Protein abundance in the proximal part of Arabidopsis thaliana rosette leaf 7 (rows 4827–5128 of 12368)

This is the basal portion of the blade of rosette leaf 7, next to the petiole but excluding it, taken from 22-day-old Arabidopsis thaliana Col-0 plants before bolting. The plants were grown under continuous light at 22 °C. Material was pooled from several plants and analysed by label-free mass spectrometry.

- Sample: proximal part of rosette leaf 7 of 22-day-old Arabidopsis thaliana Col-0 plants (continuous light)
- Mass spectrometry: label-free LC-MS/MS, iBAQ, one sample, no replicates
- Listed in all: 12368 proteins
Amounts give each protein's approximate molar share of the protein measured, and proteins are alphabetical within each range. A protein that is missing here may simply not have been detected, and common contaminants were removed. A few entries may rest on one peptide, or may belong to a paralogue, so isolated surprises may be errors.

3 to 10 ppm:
- 5FCL (5-formyltetrahydrofolate cyclo-ligase, mitochondrial)
- AAF (Senescence-associated protein AAF, chloroplastic)
- AATP2 (ADP,ATP carrier protein 2, chloroplastic)
- ABCB1 (ABC transporter B family member 1)
- ABCC4 (ABC transporter C family member 4)
- ACD11 (Accelerated cell death 11)
- AGT3 (Alanine--glyoxylate aminotransferase 2 homolog 2, mitochondrial)
- AHL13 (AT-hook motif nuclear-localized protein 13)
- AHL3 (AT-hook motif nuclear-localized protein 3)
- ALB4 (ALBINO3-like protein 1, chloroplastic)
- AMT2 (Ammonium transporter 2)
- ANTR1 (Sodium-dependent phosphate transport protein 1, chloroplastic)
- AP180 (Clathrin coat assembly protein AP180)
- APUM4 (Pumilio homolog 4)
- At1g01210 (DNA-directed RNA polymerase subunit)
- At1g01730 (T1N6.14 protein)
- At1g06630 (F-box/LRR-repeat protein At1g06630)
- At1g10580 (Pre-mRNA-processing factor 17)
- At1g11330 (G-type lectin S-receptor-like serine/threonine-protein kinase At1g11330)
- At1g11820 (Glucan endo-1,3-beta-glucosidase 1)
- At1g12500 (Probable sugar phosphate/phosphate translocator At1g12500)
- At1g14270 (CAAX amino terminal protease family protein)
- At1g17350 (Probable complex I intermediate-associated protein 30)
- At1g23390 (F-box/kelch-repeat protein At1g23390)
- AT1G25211
- At1g29370 (GBF-interacting protein 1 N-terminal domain-containing protein)
- At1g30540 (N-acetyl-D-glucosamine kinase)
- At1g31020 (Thioredoxin O2, mitochondrial)
- At1g34750 (Probable protein phosphatase 2C 10)
- At1g49730 (Probable receptor-like protein kinase At1g49730)
- AT1G50120
- At1g56145 (non-specific serine/threonine protein kinase)
- At1g64850 (At1g64850/F13O11_15)
- AT1G65190
- At1g71180 (Probable 3-hydroxyisobutyrate dehydrogenase-like 3, mitochondrial)
- At1g71750 (Hypoxanthine phosphoribosyltransferase)
- At1g72340 (Translation initiation factor eIF2B subunit alpha)
- At1g75210 (Cytosolic IMP-GMP specific 5-nucleotidase, putative)
- At1g75560 (CCHC-type domain-containing protein)
- At1g76050 (RNA pseudouridine synthase 2, chloroplastic)
- At1g77480 (Aspartic proteinase Asp1)
- At1g77540 (Acetyltransferase At1g77540)
- At1g77550 (At1g77550)
- At1g78010 (TrmE-type G domain-containing protein)
- At1g79080 (Pentatricopeptide repeat-containing protein At1g79080, chloroplastic)
- At2g01630 (Glucan endo-1,3-beta-glucosidase 3)
- At2g04410 (RPM1-interacting protein 4 (RIN4) family protein)
- At2g19490 (DNA repair protein recA homolog 3, mitochondrial)
- At2g20330 (At2g20330/F11A3.12)
- At2g23940 (Transmembrane protein)
- At2g25910 (3'-5' exonuclease domain-containing protein / K homology domain-containing protein / KH domain-containing protein)
- At2g26780 (ARM repeat superfamily protein)
- At2g27140 (At2g27140)
- At2g27260 ((thale cress) hypothetical protein)
- At2g27385 (At2g27385)
- At2g30105 (LRR repeats and ubiquitin-like domain-containing protein At2g30105)
- At2g30720 (Uncharacterized protein At2g30720)
- At2g31350 (Hydroxyacylglutathione hydrolase 2, mitochondrial)
- At2g32160 (carnosine N-methyltransferase)
- At2g32600 (At2g32600/T26B15.16)
- At2g32650 (At2g32650)
- At2g32850 (non-specific serine/threonine protein kinase)
- At2g37020 (Translin family protein)
- At2g37050 (Putative receptor-like protein kinase)
- At2g38090 (Duplicated homeodomain-like superfamily protein)
- At2g38870 (Protease inhibitor)
- At2g39630 (Nucleotide-diphospho-sugar transferases superfamily protein)
- At2g39670 (Radical SAM superfamily protein)
- At2g45630 (Putative glycerate dehydrogenase)
- At2g48020 (Sugar transporter ERD6-like 7)
- At3g05150 (Sugar transporter ERD6-like 8)
- At3g07140 (GPI transamidase component Gpi16 subunit family protein)
- At3g09210 ((thale cress) hypothetical protein)
- At3g15160 (AP-5 complex subunit zeta-1)
- At3g16230 (AT3G16230 protein)
- At3g18430 (Calcineurin b subunit (Protein phosphatase 2b regulatory subunit)-like protein)
- At3g19240 (Dem protein)
- At3g21215 (RRM domain-containing protein)
- At3g22220 (HAT transposon superfamily)
- At3g22290 (Endoplasmic reticulum vesicle transporter protein)
- At3g22520 (DUF7081 domain-containing protein)
- At3g24180 (Non-lysosomal glucosylceramidase)
- At3g26560 (Probable pre-mRNA-splicing factor ATP-dependent RNA helicase DEAH5)
- At3g27500 (Cysteine/Histidine-rich C1 domain family protein)
- At3g44020 (Uncharacterized protein)
- AT3G46930
- At3g51250 (Senescence/dehydration-associated protein At3g51250)
- At3g52570 (AT3g52570/F22O6_50)
- AT3G54200
- AT3G59820
- At4g01040 (Chitinase domain-containing protein 1)
- At4g06599 (Ubiquitin-like domain-containing CTD phosphatase)
- At4g12130 (Putative transferase At4g12130, mitochondrial)
- AT4G16200
- At4g16510 (YbaK/aminoacyl-tRNA synthetase-associated domain-containing protein)
- At4g19150 (Ankyrin repeat family protein)
- At4g22290 ((thale cress) hypothetical protein)
- At4g26480 (KH domain-containing protein At4g26480)
- At4g27450 ((thale cress) hypothetical protein)
- At4g27900 (CCT motif family protein)
- At4g28480 (DNAJ heat shock family protein)
- At4g29360 (Glucan endo-1,3-beta-glucosidase 12)
- At4g30845 ((thale cress) hypothetical protein)
- At4g31170 (non-specific serine/threonine protein kinase)
- At4g32610 (Copper ion binding protein)
- At4g32960 (BRISC and BRCA1-A complex member 1)
- At4g33625 (At4g33625)
- At4g33740 (Myb-like protein X)
- At4g34220 (Receptor protein kinase-like protein At4g34220)
- At4g36210 (Transmembrane/coiled-coil protein (DUF726))
- At4g36390 (CDK5RAP1-like protein)
- At4g39420 (Spatacsin carboxy-terminus protein)
- At4g39820 (Uncharacterized protein At4g39820)
- At5g01390 (J domain-containing protein)
- At5g02280 (Trafficking protein particle complex subunit)
- AT5G05480
- At5g06110 (Cell division related protein-like)
- At5g06770 (Zinc finger CCCH domain-containing protein 52)
- At5g07360 (Amidase family protein)
- At5g09390 (OCRE domain-containing protein)
- At5g10090 (Uncharacterized protein At5g10090)
- At5g11700 (Uncharacterized protein At5g11700)
- At5g11840 (YCF36, putative (DUF1230))
- At5g14240 (Uncharacterized protein At5g14240)
- At5g16040 (At5g16040)
- At5g17010 (D-xylose-proton symporter-like 2)
- At5g24940 (Probable protein phosphatase 2C 71)
- At5g28830 (Calcium-binding EF hand family protein)
- At5g34940 (Heparanase-like protein 3)
- AT5G43100
- At5g45160 (Protein ROOT HAIR DEFECTIVE 3 homolog 2)
- At5g49930 (Uncharacterized protein At5g49930)
- AT5G50310
- At5g52960 ((thale cress) hypothetical protein)
- At5g53180 (Polypyrimidine tract-binding protein homolog 2)
- At5g55960 (Transmembrane protein 245)
- AT5G58740
- At5g66290 (BLOC-1-related complex subunit 5)
- At5g67220 (tRNA-dihydrouridine(16/17) synthase [NAD(P)(+)])
- ATS3B (Embryo-specific protein ATS3B)
- B'DELTA (Serine/threonine protein phosphatase 2A 55 kDa regulatory subunit B' delta isoform)
- BIG2 (Brefeldin A-inhibited guanine nucleotide-exchange protein 2)
- BUB3.1 (Mitotic checkpoint protein BUB3.1)
- CAMTA5 (Calmodulin-binding transcription activator 5)
- CB5LP (Cytochrome B5-like protein)
- CBP60C (Calmodulin-binding protein 60 C)
- CBSDUFCH2 (DUF21 domain-containing protein At1g55930, chloroplastic)
- CCR4-2 (Carbon catabolite repressor protein 4 homolog 2)
- CGL160 (Protein CONSERVED ONLY IN THE GREEN LINEAGE 160, chloroplastic)
- CGLD27 (Protein CONSERVED IN THE GREEN LINEAGE AND DIATOMS 27, chloroplastic)
- CIP7 (COP1-interacting protein 7)
- CKA3 (Casein kinase II subunit alpha-3)
- CKL3 (Casein kinase 1-like protein 3)
- CLC-B (Chloride channel protein CLC-b)
- COG1 (Conserved oligomeric Golgi complex subunit 1)
- COG8 (Conserved oligomeric Golgi complex subunit 8)
- COX6A (Cytochrome c oxidase subunit 6a, mitochondrial)
- CpNIFS3 (Probable L-cysteine desulfhydrase, chloroplastic)
- CPSF100 (Cleavage and polyadenylation specificity factor subunit 2)
- CRK17 (Cysteine-rich receptor-like protein kinase 17)
- CRK19 (Cysteine-rich receptor-like protein kinase 19)
- CSN4 (COP9 signalosome complex subunit 4)
- CSY1 (Citrate synthase 1, peroxisomal)
- CTN (Splicing factor Cactin)
- CuAOgamma1 (Amine oxidase [copper-containing] gamma 1)
- CUTA (Protein CutA, chloroplastic)
- CYP71B15 (Bifunctional dihydrocamalexate synthase/camalexin synthase)
- DBR1 (Lariat debranching enzyme)
- DDL (FHA domain-containing protein DDL)
- DEK2 (DEK domain-containing chromatin-associated protein 2)
- DGK5 (Diacylglycerol kinase 5)
- DHFS (Dihydrofolate synthetase)
- ECA2 (Calcium-transporting ATPase 2, endoplasmic reticulum-type)
- ECA3 (Calcium-transporting ATPase 3, endoplasmic reticulum-type)
- emb1303
- EMB2759
- EXPB3 (Expansin-B3)
- FAD8 (Temperature-sensitive sn-2 acyl-lipid omega-3 desaturase (ferredoxin), chloroplastic)
- FIM5 (Fimbrin-5)
- FKBP20-1 (Peptidyl-prolyl cis-trans isomerase FKBP20-1)
- FKBP53 (Peptidyl-prolyl cis-trans isomerase FKBP53)
- FTCD-L (Formiminotransferase cyclodeaminase-like protein)
- FUC1 (Alpha-L-fucosidase 1)
- GAPCP1 (Glyceraldehyde-3-phosphate dehydrogenase GAPCP1, chloroplastic)
- GASA11 (Gibberellin-regulated protein 11)
- GAUT10 (Probable galacturonosyltransferase 10)
- GAUT4 (Probable galacturonosyltransferase 4)
- GGT3 (Glutathione hydrolase 3)
- GID8 (Protein GID8 homolog)
- GLCNAC1PUT2 (UDP-N-acetylglucosamine diphosphorylase 2)
- GLN1-4 (Glutamine synthetase cytosolic isozyme 1-4)
- GPA1 (Guanine nucleotide-binding protein alpha-1 subunit)
- GPAT8 (Probable glycerol-3-phosphate acyltransferase 8)
- GSTT3 (Glutathione S-transferase T3)
- HCC1 (Protein SCO1 homolog 1, mitochondrial)
- HDA15 (Histone deacetylase 15)
- HERK1 (Receptor-like protein kinase HERK 1)
- HMGB4 (High mobility group B protein 4)
- HSP90-4 (Heat shock protein 90-4)
- IMP1B (Mitochondrial ATP-independent inner membrane protease subunit 2)
- IP5P3 (Type IV inositol polyphosphate 5-phosphatase 3)
- KAKU4 (Protein KAKU4)
- KIN13B (Kinesin-like protein KIN-13B)
- KINUB (Kinesin-like protein KIN-UB)
- LAC11 (Laccase-11)
- LARP1A (La-related protein 1A)
- LARP1C (La-related protein 1C)
- LARP6A (La-related protein 6A)
- LAX1 (Auxin transporter-like protein 1)
- LCMT1 (Leucine carboxyl methyltransferase 1 homolog)
- LECRK44 (L-type lectin-domain containing receptor kinase IV.4)
- LIP5 (Protein HOMOLOG OF MAMMALIAN LYST-INTERACTING PROTEIN 5)
- LST8-1 (Target of rapamycin complex subunit LST8-1)
- LTPG12 (Non-specific lipid transfer protein GPI-anchored 12)
- LTPG7 (Non-specific lipid transfer protein GPI-anchored 7)
- MBF1B (Multiprotein-bridging factor 1b)
- MCM2 (DNA replication licensing factor MCM2)
- MDC12.19 (Protein GET4)
- MON1 (Vacuolar fusion protein MON1 homolog)
- MPK12 (Mitogen-activated protein kinase 12)
- MSRA5 (Peptide methionine sulfoxide reductase A5)
- MTP12 (Metal tolerance protein 12)
- NADK3 (NADH kinase)
- NFD3 (Small ribosomal subunit protein uS11m)
- NHL12 (NDR1/HIN1-like protein 12)
- NIC1 (Nicotinamidase 1)
- NIFU5 (NifU-like protein 5, mitochondrial)
- NOA1 (NO-associated protein 1, chloroplastic/mitochondrial)
- NRPB8A (DNA-directed RNA polymerases II and V subunit 8A)
- NUDT24 (Nudix hydrolase 24, chloroplastic)
- NUP205 (Nuclear pore complex protein NUP205)
- OFUT15 (O-fucosyltransferase 15)
- ORP3B (Oxysterol-binding protein-related protein 3B)
- ORRM1 (Organelle RRM domain-containing protein 1, chloroplastic)
- OSCA1.2 (Hyperosmolality-gated Ca2+ permeable channel 1.2)
- PAE8 (Pectin acetylesterase 8)
- PAI2 (N-(5'-phosphoribosyl)anthranilate isomerase 2, chloroplastic)
- PAP5 (Probable plastid-lipid-associated protein 5, chloroplastic)
- PBC2 (Proteasome subunit beta type-3-B)
- PCMP-H38 (Pentatricopeptide repeat-containing protein At5g48910)
- PCMP-H66 (Pentatricopeptide repeat-containing protein At2g15690, mitochondrial)
- PCR5 (Protein PLANT CADMIUM RESISTANCE 5)
- PER10 (Peroxidase 10)
- PER8 (Peroxidase 8)
- PERK6 (Putative proline-rich receptor-like protein kinase PERK6)
- PFD1 (Prefoldin subunit 1)
- PFD4 (Prefoldin subunit 4)
- PGM48 (Plastoglobule-localized metallopeptidase 48, chloroplastic)
- PHB4 (Prohibitin-4, mitochondrial)
- PMD1 (Peroxisomal and mitochondrial division factor 1)
- PME41 (Probable pectinesterase/pectinesterase inhibitor 41)
- PP2AB2 (Serine/threonine protein phosphatase 2A 55 kDa regulatory subunit B beta isoform)
- PPR4 (Pentatricopeptide repeat-containing protein At5g04810, chloroplastic)
- PRORP1 (Proteinaceous RNase P 1, chloroplastic/mitochondrial)
- PUB44 (U-box domain-containing protein 44)
- PURU2 (Formyltetrahydrofolate deformylase 2, mitochondrial)
- QCT (Glutaminyl-peptide cyclotransferase)
- RAD23B (Ubiquitin receptor RAD23b)
- RAP (RAP domain-containing protein, chloroplastic)
- RAP74 (Transcription initiation factor IIF subunit alpha)
- RER6 (Protein RETICULATA-RELATED 6, chloroplastic)
- RH42 (DEAD-box ATP-dependent RNA helicase 42)
- RPL27AC (Large ribosomal subunit protein uL15x)
- RPS9M (Small ribosomal subunit protein uS9m)
- RRP46 (Exosome complex exonuclease RRP46 homolog)
- RZ1C (Glycine-rich RNA-binding protein RZ1C)
- S-ACP-DES5 (Stearoyl-[acyl-carrier-protein] 9-desaturase 5, chloroplastic)
- SAC6 (Phosphoinositide phosphatase SAC6)
- SAE1A (SUMO-activating enzyme subunit 1A)
- SBT2.1 (Subtilisin-like protease SBT2.1)
- SCPL7 (Serine carboxypeptidase-like 7)
- SDH2-3 (Succinate dehydrogenase [ubiquinone] iron-sulfur subunit 3, mitochondrial)
- SFP1 (Sugar transporter ERD6-like 17)
- SIK1 (Serine/threonine-protein kinase 1)
- SMC3 (Structural maintenance of chromosomes protein 3)
- SMT3 (24-methylenesterol C-methyltransferase 3)
- SPD1 (Protein SEEDLING PLASTID DEVELOPMENT 1)
- SPHK1 (Sphingosine kinase 1)
- SPT16 (FACT complex subunit SPT16)
- SQE3 (Squalene epoxidase 3)
- SYNC3 (Asparagine--tRNA ligase, cytoplasmic 3)
- TFCA (Tubulin-folding cofactor A)
- THY-2 (Bifunctional dihydrofolate reductase-thymidylate synthase 2)
- TKPR2 (Tetraketide alpha-pyrone reductase 2)
- TMK3 (Receptor-like kinase TMK3)
- TOL2 (TOM1-like protein 2)
- TPS11 (Probable alpha,alpha-trehalose-phosphate synthase [UDP-forming] 11)
- TPS6 (Alpha,alpha-trehalose-phosphate synthase [UDP-forming] 6)
- TTM3 (Triphosphate tunnel metalloenzyme 3)
- UBA2 (Ubiquitin-activating enzyme E1 2)
- UBC5 (Ubiquitin-conjugating enzyme E2 5)
- UBP24 (Ubiquitin carboxyl-terminal hydrolase 24)
- UGE5 (UDP-glucose 4-epimerase 5)
- UGT72E1 (UDP-glycosyltransferase 72E1)
- UGT84A4 (UDP-glycosyltransferase 84A4)
- UKL2 (Uridine/cytidine kinase UKL1, chloroplastic)
- UKL4 (Uridine kinase-like protein 4)
- VAMP722 (Vesicle-associated membrane protein 722)
- VPS52 (Vacuolar protein sorting-associated protein 52 A)
- VPS54 (Vacuolar protein sorting-associated protein 54, chloroplastic)
- VTE5 (Phytol kinase 1, chloroplastic)
- XTH22 (Xyloglucan endotransglucosylase/hydrolase protein 22)